== Metabolites of primed human H9 embryonic stem cells (control shRNA), positive-mode LC-MS ==

Human H9 embryonic stem cells were grown in the primed pluripotent state in mTeSR1 medium on Matrigel, without feeders, and carried a lentiviral pLKO.1 vector with a scrambled shRNA as a knockdown control. Cell extracts were analysed by untargeted reversed-phase LC-MS in positive ion mode, with annotations from accurate mass and fragment spectra.

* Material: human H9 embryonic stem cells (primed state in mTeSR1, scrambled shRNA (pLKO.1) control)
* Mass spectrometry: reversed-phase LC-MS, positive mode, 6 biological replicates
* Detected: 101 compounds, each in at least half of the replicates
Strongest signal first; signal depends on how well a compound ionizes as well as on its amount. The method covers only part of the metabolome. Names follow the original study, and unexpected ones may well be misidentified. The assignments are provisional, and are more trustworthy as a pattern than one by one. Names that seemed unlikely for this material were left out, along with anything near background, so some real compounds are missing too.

rank	molecule
1	Choline
2	Phenylalanine
3	Hypoxanthine
4	Dimethylarginine
5	LPC 18:1
6	Arginine
7	Nicotinamide
8	Valine
9	Proline
10	Uracil
11	Methionine
12	Sphingosine
13	Phosphate
14	LPE 18:1
15	LPE 20:3
16	Tryptophan
17	Histidine
18	Glutamine
19	Glutamic acid
20	LPC 20:3
21	SM 18:0;O2/16:0
22	Pyroglutamic acid
23	LPC O-16:0
24	Inosine
25	N-Acetylputrescine
26	Lysine
27	LPE 18:0
28	LPC O-18:0
29	LPC P-18:0
30	Sphinganine
31	Guanine
32	Alanine
33	Glutathione
34	Pantothenic acid
35	5'-Methylthioadenosine
36	Nicotinic acid
37	Glycerophosphocholine
38	Gly-Leu
39	LPE P-16:0
40	LPC 18:2
41	Creatine
42	Lactic acid
43	Threonine
44	Guanosine
45	Ala-Pro
46	AMP
47	Adenosine
48	LPC P-16:0
49	LPE 20:4
50	GMP
51	Kynurenine
52	LPE P-18:1
53	N6-Acetyllysine
54	LPE 16:1
55	2-Phosphoglyceric acid
56	Pyridoxine
57	Adenine
58	LPE 18:2
59	PE 16:0_18:2
60	UMP
61	LPC 20:4
62	Serine
63	Ala-Ser
64	Aspartic acid
65	Spermidine
66	Phe-Thr
67	1-Methyladenosine
68	Uridine
69	Ala-Ile
70	2-Aminoadipic acid
71	Palmitic acid
72	CMP
73	Xanthine
74	Cer 18:1;O2/16:0
75	Ala-Ala
76	Ophthalmic acid
77	Pyridoxal
78	6-Phosphogluconic acid
79	Citrulline
80	IMP
81	CDP-choline
82	Deoxyadenosine
83	Glu-Ala
84	Spermine
85	Riboflavin
86	S-Lactoylglutathione
87	CAR 6:0
88	CAR 2:0
89	ADP-ribose
90	2-Methylbutyrylcarnitine
91	Putrescine
92	CAR 18:1
93	Glycerophosphoethanolamine
94	5-Methyltetrahydrofolic acid
95	Pantetheine 4'-phosphate
96	Carnitine
97	Dephospho-CoA
98	CAR 18:0
99	CAR 16:1
100	Biotin
101	CAR 4:0

Choline and amino acids such as phenylalanine, arginine, valine, proline and methionine rank highly, alongside nicotinamide and hypoxanthine. Among lipids, lysophosphatidylcholines including ether-linked species, sphingosine and sphinganine are readily detected. Positive-mode intensities reflect ionization efficiency as well as amount, so comparisons between different compounds are approximate. The six replicates are separate cultures of one cell line, not cells from different individuals.